## FA 13:0

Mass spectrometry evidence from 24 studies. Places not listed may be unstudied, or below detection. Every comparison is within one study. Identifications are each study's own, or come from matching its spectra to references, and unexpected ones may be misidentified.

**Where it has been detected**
* feces (Homo sapiens)	4 studies
* blood serum (Homo sapiens)	3 studies
* blood plasma (Homo sapiens)	3 studies
* cecal contents (Gallus gallus)	2 studies
* milk (Bos grunniens)	1 study
* rumen fluid (Bos taurus)	1 study
* milk (Bos taurus)	1 study
* milk (Bubalus bubalis)	1 study
* milk (Camelus bactrianus)	1 study
* milk (Capra hircus)	1 study
* feces (Cervus elaphus)	1 study
* milk (Equus asinus)	1 study
* milk (Equus caballus)	1 study
* HCCLM3 cells (Homo sapiens)	1 study
* dried blood spot (Homo sapiens)	1 study
* milk (Homo sapiens)	1 study
* colon (Macaca fascicularis)	1 study
* hepatocellular carcinoma (Mus musculus)	1 study
* colon contents (Mus musculus)	1 study
* liver (Mus musculus)	1 study
* blood serum (Mus musculus)	1 study
* milk (Ovis aries)	1 study
* feces (Panthera tigris altaica)	1 study
* intestinal contents (Rattus norvegicus)	1 study
* milk (Sus scrofa)	1 study

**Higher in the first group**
* human feces | infants vs their mothers | 1.8× (n=65)
* rumen fluid of Holstein heifers | summer heat stress vs normal period, heifers | 1.9× (n=6)
* rumen fluid of lactating Holstein cows vs rumen fluid of Holstein growing heifers | lactating cows vs growing heifers, normal period | 1.9× (n=6)

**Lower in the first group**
* rumen fluid of lactating Holstein cows | summer heat stress vs normal period, lactating cows | 2.1× (n=6)